Title: Blood plasma metabolites of human stem cell transplant recipients with primary operational tolerance compared with their healthy sibling donors

Adults who received allogeneic hematopoietic stem cells from a sibling matched at the HLA genes were followed after transplantation. Recipients with primary operational tolerance never developed graft-versus-host disease (GvHD) and were off all immunosuppressive drugs one to two years after the transplant, which is when their plasma was drawn. Their sibling donors, sampled before stem cell collection, serve as healthy relatives for comparison. Plasma was profiled with an untargeted liquid chromatography–tandem mass spectrometry platform that identifies compounds against a library of purified standards.

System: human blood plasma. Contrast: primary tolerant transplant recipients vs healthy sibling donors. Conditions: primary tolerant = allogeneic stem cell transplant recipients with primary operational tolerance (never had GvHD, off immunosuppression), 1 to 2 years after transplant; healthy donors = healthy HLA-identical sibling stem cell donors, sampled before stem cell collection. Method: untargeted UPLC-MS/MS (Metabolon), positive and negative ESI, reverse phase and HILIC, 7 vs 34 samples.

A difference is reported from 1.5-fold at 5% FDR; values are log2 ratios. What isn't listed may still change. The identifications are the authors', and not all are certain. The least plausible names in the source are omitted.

Of 717 compounds compared, none was higher and 1 lower in “primary tolerant” than in “healthy donors”.

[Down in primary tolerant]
molecule	log2_fold_change	consistent_replicates
myo-Inositol	-1.4	7/7

Myo-inositol, a sugar alcohol that feeds phosphoinositide synthesis, stood out, at lower levels in the tolerant recipients. A similar shift was seen in recipients who were secondarily tolerant or had active GvHD, suggesting it reflects having undergone transplantation rather than tolerance itself. Recipients and donors also differ in underlying blood disease, treatment history and when they were sampled.